Serum metabolites of Yorkshire pigs before liver ablation (LC-MS, positive ion mode)

Blood serum was taken from male Yorkshire pigs one hour before nanosecond pulsed electric field (nsPEF) ablation of the liver, as a baseline for the procedure. nsPEF is an ablation method that applies ultrashort, high-voltage pulses to destroy tissue, and it is being explored for tumours in blood-rich organs. Metabolites were profiled by untargeted reverse-phase liquid chromatography–mass spectrometry in positive ion mode.

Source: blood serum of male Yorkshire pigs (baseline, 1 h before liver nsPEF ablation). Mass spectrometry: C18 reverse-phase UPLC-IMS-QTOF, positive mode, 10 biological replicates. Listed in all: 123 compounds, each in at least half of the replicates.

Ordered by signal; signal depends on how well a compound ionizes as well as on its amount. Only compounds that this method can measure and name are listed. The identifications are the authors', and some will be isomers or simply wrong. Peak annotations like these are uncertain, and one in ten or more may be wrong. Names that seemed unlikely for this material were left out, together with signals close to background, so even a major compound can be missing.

Metabolite	Detected in
LPC 16:0	10/10
LPC 18:0	10/10
LPC 18:2	10/10
Isoleucine	10/10
PC 16:0_22:6	10/10
SM 18:1;O2/16:1	10/10
Creatine	10/10
CAR 2:0	10/10
LPC 18:1	10/10
LPC 16:1	10/10
Hypoxanthine	10/10
LPC 20:4	10/10
LPC 22:5	10/10
LPE 20:4	10/10
LPE 18:2	10/10
LPE 18:0	10/10
Choline	10/10
PC 16:1_18:1	10/10
LPC 18:3	10/10
LPC 22:4	10/10
Proline	10/10
Cholesterol	10/10
LPC 20:2	10/10
Glycerophosphocholine	10/10
Phenylacetylglycine	10/10
S1P	10/10
LPE 16:0	10/10
LPC 14:0	10/10
CAR 18:0	10/10
LPC 15:0	10/10
Carnitine	10/10
Pantothenic acid	10/10
CAR 18:1	10/10
Arginine	10/10
LPA 20:4	10/10
CAR 16:0	10/10
N2-Acetylornithine	10/10
LPC 20:1	10/10
Cholic acid	10/10
CAR 3:0	10/10
LPE 22:6	10/10
MG 18:2	10/10
Cer 18:0;O2/16:0	10/10
Hippuric acid	10/10
LPE P-16:0	10/10
Lysine	10/10
CAR 18:2	10/10
Nicotinamide	10/10
N6,N6,N6-Trimethyllysine	10/10
CAR 14:1	10/10
Bilirubin	10/10
Arachidonic acid	10/10
2-Methylbutyrylcarnitine	10/10
LPE 18:1	10/10
LPC 20:0	10/10
CAR 12:0	10/10
MG 16:0	10/10
Cer 18:1;O2/16:0	10/10
CAR 16:1	10/10
CAR 4:0	10/10
CAR 10:0	10/10
LPE 22:5	10/10
Chenodeoxycholic acid	10/10
LPE 22:4	10/10
N1-Methyl-4-pyridone-3-carboxamide	10/10
ADMA	10/10
Histidine	10/10
gamma-Glu-Leu	10/10
CAR 14:0	10/10
Glycochenodeoxycholic acid	10/10
7-Methylguanosine	10/10
Pyroglutamic acid	10/10
Sphingosine	10/10
N-Acetylalanine	10/10
Docosahexaenoic acid	10/10
Uracil	10/10
CAR 8:0	10/10
1-Methylinosine	10/10
Cytidine	10/10
LPE 16:1	10/10
CAR 6:0	10/10
gamma-Glu-Val	10/10
Phenol sulfate	10/10
13-HODE	10/10
Palmitoylethanolamide	10/10
LPI 20:4	10/10
Docosapentaenoic acid	10/10
N-Acetyltryptophan	10/10
9,10-DiHOME	10/10
3,4-Dihydroxyphenylacetic acid	10/10
3-Methylglutarylcarnitine	10/10
Picolinic acid	10/10
Ornithine	10/10
Leu-Phe	10/10
1-Methyladenosine	10/10
Glycocholic acid	10/10
MG 20:4	10/10
25-Hydroxyvitamin D3	10/10
Riboflavin	10/10
Citric acid	10/10
MG 18:0	10/10
Phytosphingosine	10/10
5'-Methylthioadenosine	10/10
LPA 16:0	10/10
N-Acetylvaline	10/10
Taurocholic acid	10/10
Indole-3-propionic acid	10/10
1,5-Anhydroglucitol	10/10
4-Pyridoxic acid	10/10
5-Hydroxyindoleacetic acid	10/10
Indole-3-acetic acid	10/10
MG 18:1	10/10
FA 20:3	10/10
Cer 18:0;O2/18:0	8/10
LPI 18:1	10/10
N-Acetylphenylalanine	10/10
Kynurenic acid	10/10
LPI 16:0	10/10
Biotin	10/10
Lithocholic acid	7/10
LPI 18:2	6/10
N-Acetyltyrosine	10/10
Equol	5/10

Lysophosphatidylcholines dominate the top of the list, followed by amino acids such as isoleucine, as well as creatine and acetylcarnitine. A broad series of acylcarnitines from short to long chains is detected. Equol, a gut-bacterial product of the soy isoflavone daidzein, is also present and most likely reflects the diet.